# Metabolites detected in human T47D breast cancer cells by reversed-phase negative-mode LC-MS

Parental T47D breast cancer cells, an alpelisib-resistant subline and an autophagy-deficient ATG7 knockout were grown with or without metformin for 2 or 5 days and extracted in cold methanol. T47D is a hormone receptor-positive line with an activating PIK3CA mutation. Alpelisib blocks the alpha isoform of PI3K, and metformin inhibits complex I of the mitochondrial respiratory chain. The names listed were reported across all of these samples together.

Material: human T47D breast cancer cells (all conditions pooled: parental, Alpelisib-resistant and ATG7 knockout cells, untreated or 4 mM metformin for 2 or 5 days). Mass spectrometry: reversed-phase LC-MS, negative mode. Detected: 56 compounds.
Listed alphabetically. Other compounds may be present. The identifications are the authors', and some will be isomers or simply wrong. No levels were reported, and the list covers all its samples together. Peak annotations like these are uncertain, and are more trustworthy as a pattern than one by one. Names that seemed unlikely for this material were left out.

  1-Pyrroline-5-carboxylic acid
  2-Aminoadipic acid
  2-Hydroxyglutaric acid
  2-Oxobutanoic acid
  2-Phosphoglyceric acid
  3-Hydroxybutyric acid
  3-Methyl-2-oxovaleric acid
  4'-Phosphopantothenic acid
  ADP
  ADP-ribose
  Ala-Leu
  Ala-Tyr
  Asp-Ala
  CDP-ethanolamine
  cis-Aconitic acid
  Citric acid
  Cys-Gly
  Cysteinesulfinic acid
  Deoxycytidine
  dGMP
  dTMP
  dUMP
  Folic acid
  Fumaric acid
  gamma-Glu-Glu
  Gln-Leu
  Glu-Leu
  Glu-Phe
  Glucose 6-phosphate
  Glutamic acid
  Glutathione
  Glyceraldehyde 3-phosphate
  Glycerophosphoglycerol
  GMP
  Inosine
  Leu-Met
  Leu-Tyr
  Malic acid
  Met-Pro
  Methionine
  N-Acetylglutamic acid
  Phosphate
  Pseudouridine
  Pyrophosphate
  S-Lactoylglutathione
  Sulfate
  Taurine
  Thr-Leu
  Thr-Phe
  UDP-galactose
  UDP-N-acetylglucosamine
  Uracil
  Val-Glu
  Val-Ile
  Val-Phe
  Val-Val

Many central carbon intermediates appear, from glucose 6-phosphate, glyceraldehyde 3-phosphate and 2-phosphoglycerate to the TCA cycle acids citrate, cis-aconitate, fumarate and malate. Nucleotides and nucleotide sugars such as UDP-N-acetylglucosamine are also present, along with glutathione and S-lactoylglutathione. A sizeable set of dipeptide annotations is included; in an untargeted survey these rest on mass and spectral matching and may not be exact.